# Metabolites detected in liver of obese male mice after sleeve gastrectomy or sham surgery on diets varying in protein (HILIC positive mode)

Obese male C57BL/6J mice, conditioned on a high-fat Western-style diet, received a sleeve gastrectomy or a sham operation and were then fed diets with low, standard or high protein content (7%, 21% or 36% of calories). Liver tissue was extracted and analysed by hydrophilic interaction chromatography with mass spectrometry in positive ion mode. The page lists the compounds identified across all samples.

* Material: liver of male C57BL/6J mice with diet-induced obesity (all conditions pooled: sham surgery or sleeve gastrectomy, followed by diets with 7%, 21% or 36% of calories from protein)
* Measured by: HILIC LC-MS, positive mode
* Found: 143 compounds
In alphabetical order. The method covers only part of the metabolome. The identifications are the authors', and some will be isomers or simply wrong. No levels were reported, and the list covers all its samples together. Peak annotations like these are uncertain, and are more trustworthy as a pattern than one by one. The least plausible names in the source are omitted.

* 1-Methyladenosine (tentative)
* 2-Aminobutyric acid
* 3-Ureidopropionic acid
* 4-Guanidinobutanoic acid
* Adenine
* ADP-ribose
* Ala-Pro
* Anserine
* Ascorbic acid
* ATP
* beta-Alanine
* Betaine
* CAR 10:0
* CAR 10:1
* CAR 12:1
* CAR 14:0
* CAR 14:1
* CAR 14:2
* CAR 16:0
* CAR 16:1
* CAR 18:0
* CAR 18:1
* CAR 18:2
* CAR 2:0
* CAR 3:0
* CAR 4:0
* CAR 4:0;OH
* CAR 5:0
* CAR 6:0
* CAR 8:0
* Carnosine
* CDP
* CDP-choline
* Cer 18:1;O2/18:0
* Cer 18:1;O2/20:0
* Cer 18:1;O2/22:0
* Cer 18:1;O2/24:1
* Citrulline
* CTP
* Cysteine-glutathione disulfide
* Deoxycarnitine
* Deoxyguanosine
* DG 34:1
* DG 34:2
* DG 36:3
* DG 36:4
* DG 38:5
* DG 38:6
* FA 22:4
* Fructose bisphosphate
* GDP
* Glucosamine 6-phosphate
* Glutathione
* Glutathione disulfide
* Gly-Leu (tentative)
* Gly-Pro (tentative)
* Glycerophosphocholine (tentative)
* GTP
* Indole-3-propionic acid
* Inosine
* Kynurenic acid
* Kynurenine
* LPC 14:0
* LPC 15:0
* LPC 16:0
* LPC 16:1
* LPC 18:0
* LPC 18:1
* LPC 18:2
* LPC 18:3
* LPC 20:1
* LPC 20:2
* LPC 20:3
* LPC 20:4
* LPC 20:5
* LPC 22:4
* LPC 22:5
* LPC 22:6
* LPC O-18:0
* LPC P-16:0
* LPC P-18:0
* LPC P-18:1
* Methionine sulfoxide
* MG 18:1
* N-Acetylglucosamine
* N-Acetylglutamic acid
* NMN
* Ornithine
* PC 16:0_16:0
* PC 32:1
* PC 32:2
* PC 34:0
* PC 34:1
* PC 34:2
* PC 34:3
* PC 34:4
* PC 36:2
* PC 36:3
* PC 36:4
* PC 38:3
* PC 38:4
* PC 38:5
* PC 38:6
* PC 40:5
* PC 40:6
* PE 34:0
* PE 34:1
* PE 34:2
* PE 36:1
* PE 36:2
* PE 36:3
* PE 36:4
* PE 38:3
* PE 38:4
* PE 38:6
* PE 40:5
* PE 40:6
* PE P-16:0/20:4
* PE P-18:1/20:4
* Phosphocholine
* PI 34:2
* PI 36:4
* PI 38:4
* Pipecolic acid (tentative)
* PS 36:1
* Ribose 5-phosphate
* S-Adenosylmethionine
* Saccharopine
* SM 18:1;O2/14:0
* SM 18:1;O2/16:0
* SM 18:1;O2/20:0
* SM 18:1;O2/22:0
* SM 18:1;O2/23:0
* SM 18:1;O2/24:0
* SM 18:1;O2/24:1
* Sphinganine
* Taurine
* Taurocholic acid
* Tauroursodeoxycholic acid
* Thiamine monophosphate
* trans-4-Hydroxyproline
* UDP
* Uric acid

Positive mode picks up many lipid classes here: a series of acylcarnitines from acetylcarnitine to long-chain species, which carry fatty acids into mitochondria for oxidation, along with phosphatidylcholines, phosphatidylethanolamines, lysophospholipids, sphingomyelins, ceramides and diacylglycerols. Nucleotide triphosphates such as ATP, GTP and CTP also appear, as do the methyl donor S-adenosylmethionine and the antioxidant glutathione in both its reduced and oxidized forms.